GC-MS metabolite changes in human early-stage lung adenocarcinoma versus paired normal lung

Surgically resected early-stage lung adenocarcinomas were compared with normal lung tissue taken more than 3 cm from the tumour edge in the same patients. The tumours covered three radiological types: pure ground-glass opacity, mixed ground-glass opacity and solid nodules. Patients had received no chemotherapy or radiotherapy before surgery. Polar metabolites and fatty acids were derivatized (methoximation and trimethylsilylation) and measured by gas chromatography–mass spectrometry.

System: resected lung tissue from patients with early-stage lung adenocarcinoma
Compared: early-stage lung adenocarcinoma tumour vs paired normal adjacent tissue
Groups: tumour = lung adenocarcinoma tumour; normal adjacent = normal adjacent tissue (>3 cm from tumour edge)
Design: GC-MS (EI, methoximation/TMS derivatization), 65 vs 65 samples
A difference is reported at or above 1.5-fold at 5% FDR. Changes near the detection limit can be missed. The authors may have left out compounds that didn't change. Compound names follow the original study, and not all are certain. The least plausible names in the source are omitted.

Of 95 compounds compared, 36 were higher and 6 lower in “tumour” than in “normal adjacent”.

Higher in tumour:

| metabolite | fold | consistent replicates |
| --- | --- | --- |
| Dihydrouracil | 8.5x | 63/63 |
| Dehydroascorbic acid | 7.2x | 63/65 |
| Xanthine | 3.7x | 62/64 |
| Dihydroxyacetone phosphate | 3.4x | 62/65 |
| AMP | 3.1x | 49/65 |
| Glyceraldehyde 3-phosphate | 2.6x | 60/65 |
| UMP | 2.5x | 53/65 |
| Putrescine | 2.5x | 63/65 |
| Ethanolamine | 2.4x | 64/65 |
| Lactic acid | 2.4x | 65/65 |
| Tryptophan | 2.3x | 61/65 |
| Fructose 6-phosphate | 2.2x | 49/65 |
| Taurine | 2.2x | 61/65 |
| N-Acetylneuraminic acid | 2.2x | 63/65 |
| Maltose | 2x | 58/65 |
| Proline | 2x | 62/65 |
| Glycerophosphoglycerol | 2x | 58/65 |
| Xylulose 5-phosphate | 2x | 57/65 |
| Phosphoethanolamine | 2x | 62/65 |
| Nicotinamide | 1.9x | 64/65 |
| Fructose | 1.9x | 58/65 |
| N-Acetylgalactosamine | 1.9x | 63/65 |
| Alanine | 1.8x | 65/65 |
| FA 22:6 | 1.8x | 56/65 |
| FA 20:3 | 1.8x | 62/65 |
| Uracil | 1.7x | 61/65 |
| FA 20:2 | 1.7x | 60/65 |
| Glucose 6-phosphate | 1.7x | 46/65 |
| Malic acid | 1.7x | 65/65 |
| 2-Hydroxyglutaric acid | 1.7x | 62/65 |
| Ribose | 1.6x | 53/65 |
| Valine | 1.6x | 59/65 |
| Leucine | 1.6x | 61/65 |
| Glutamic acid | 1.6x | 63/65 |
| S-Methylcysteine | 1.6x | 59/65 |
| Arachidonic acid | 1.5x | 61/65 |

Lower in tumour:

| name | fold | consistent replicates |
| --- | --- | --- |
| 3-Phosphoglyceric acid | 6x | 50/64 |
| Glycerol 3-phosphate | 2.4x | 58/65 |
| Succinic acid | 2x | 50/65 |
| Threonic acid | 1.9x | 55/65 |
| Gluconic acid | 1.7x | 52/65 |
| Glucose | 1.6x | 59/65 |

Several glycolytic intermediates, including glucose 6-phosphate, fructose 6-phosphate, dihydroxyacetone phosphate and glyceraldehyde 3-phosphate, are higher in tumour along with lactic acid, while glucose is lower. This fits increased glycolytic flux, though 3-phosphoglyceric acid runs the opposite way. Normal lung is largely air space, surfactant and blood, so part of any tumour–normal difference reflects that change in tissue make-up.